**Lipids detected in developing seeds of Camellia weiningensis by negative-mode LC-MS/MS**

Camellia weiningensis is an oil-tea camellia grown at high altitude in Guizhou, China, whose seeds accumulate oil rich in oleic acid. Fruits were harvested between 120 and 176 days after pollination, covering the period of oil accumulation, and total lipids were extracted from the seeds with methyl-tert-butyl ether. The extracts were separated on a C30 reversed-phase column and identified by tandem mass spectrometry in negative ion mode. This page lists the lipid species named across all stages together, without amounts.

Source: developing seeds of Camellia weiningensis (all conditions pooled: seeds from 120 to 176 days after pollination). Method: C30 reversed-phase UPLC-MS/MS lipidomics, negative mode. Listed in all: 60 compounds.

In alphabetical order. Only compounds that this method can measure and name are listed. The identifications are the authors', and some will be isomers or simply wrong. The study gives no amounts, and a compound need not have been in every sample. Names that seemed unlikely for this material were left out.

LPA 18:1; LPA 18:3; LPC 16:0; LPC 18:2; LPE 16:0; LPE 18:1; LPE 18:2; LPE 18:3; LPG 16:0; LPG 18:2; MGDG 16:0_18:2; MGDG 16:0_18:3; MGDG 18:2_18:2; MGDG 18:2_18:3.
MGDG 18:3_18:3; PA 16:0_16:0; PA 16:0_18:1; PA 16:0_18:2; PA 16:0_18:3; PA 18:0_18:1; PA 18:0_18:2; PA 18:1_18:2; PA 18:1_20:1; PA 18:2_18:2; PA 18:2_18:3; PA 18:3_18:3; PC 16:0_18:2; PC 16:0_18:3.
PC 18:2_18:3; PE 16:0_18:1; PE 16:0_18:3; PE 18:0_18:1; PE 18:0_18:2; PE 18:0_18:3; PE 18:1_18:1; PE 18:1_20:1; PE 18:3_18:3; PG 16:0_18:1; PG 16:0_18:2; PG 16:0_18:3; PG 18:0_18:1; PG 18:0_18:2.
PG 18:0_18:3; PG 18:1_18:1; PG 18:1_18:2; PG 18:1_18:3; PG 18:2_18:2; PG 18:2_18:3; PG 18:3_18:3; PI 16:0_18:1; PI 16:0_18:2; PI 16:0_18:3; PI 18:0_18:1; PI 18:0_18:2; PI 18:0_18:3; PI 18:1_18:1.
PI 18:1_18:2; PI 18:2_18:2; PI 18:2_18:3; PI 18:3_18:3.

The list is made up of glycerophospholipids (phosphatidic acid, phosphatidylethanolamine, phosphatidylglycerol, phosphatidylinositol, phosphatidylcholine), their lyso forms, and monogalactosyldiacylglycerols, the typical plastid galactolipids. Acyl chains are mostly palmitic (16:0) and C18 chains with zero to three double bonds, with 20:1 also appearing in a few species. Triacylglycerols, the main seed storage lipids and the most abundant class in these seeds, ionize poorly in negative mode and are measured in positive mode instead. The underscore notation means the positions of the two chains on glycerol are not assigned.